## Gly-Glu

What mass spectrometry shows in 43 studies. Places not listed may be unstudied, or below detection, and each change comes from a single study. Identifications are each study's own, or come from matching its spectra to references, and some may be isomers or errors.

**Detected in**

  blood plasma (Homo sapiens) — 3 studies
  feces (Homo sapiens) — 3 studies
  feces (Mus musculus) — 3 studies
  intestinal contents (Larimichthys crocea) — 2 studies
  colon contents (Mus musculus) — 2 studies
  polyp (Aurelia coerulea) — 1 study
  polyp (Aurelia coerulea with Bacillus paramycoides) — 1 study
  midgut (Bombyx mori) — 1 study
  whole larva (Bombyx mori) — 1 study
  MDBK cells (Bos taurus) — 1 study
  feces (Bos taurus) — 1 study
  antler tip mesenchyme (Cervus nippon) — 1 study
  cecal contents (Gallus gallus) — 1 study
  jejunal contents (Gallus gallus) — 1 study
  cultured cells (Helicobacter pylori) — 1 study
  saliva (Homo sapiens) — 1 study
  blood serum (Homo sapiens) — 1 study
  mycelium (Kitasatospora aureofaciens) — 1 study
  cultured cells (Komagataella phaffii) — 1 study
  cecal contents (Mus musculus) — 1 study
  blood serum (Mus musculus) — 1 study
  liver (Mus musculus) — 1 study
  4T1 tumor (Mus musculus) — 1 study
  intestinal contents (Mus musculus) — 1 study
  intestinal contents (Mus musculus with Escherichia coli) — 1 study
  stomach (Mus musculus) — 1 study
  NIH-3T3 cells (Mus musculus) — 1 study
  longissimus dorsi muscle (Oryctolagus cuniculus) — 1 study
  rhizome (Paris fargesii) — 1 study
  rhizome (Paris forrestii) — 1 study
  rhizome (Paris polyphylla) — 1 study
  rhizome (Paris polyphylla var. yunnanensis) — 1 study
  cultured cells (Proteus mirabilis) — 1 study
  cultured cells (Salmonella enterica) — 1 study
  intestinal contents (Siniperca chuatsi) — 1 study
  cultured cells (Streptomyces coelicolor) — 1 study
  ileum (Sus scrofa) — 1 study
  mycelium (Verticillium dahliae) — 1 study

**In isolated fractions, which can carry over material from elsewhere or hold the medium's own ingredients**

  cultured cells, culture medium (Enterococcus faecium) — 1 study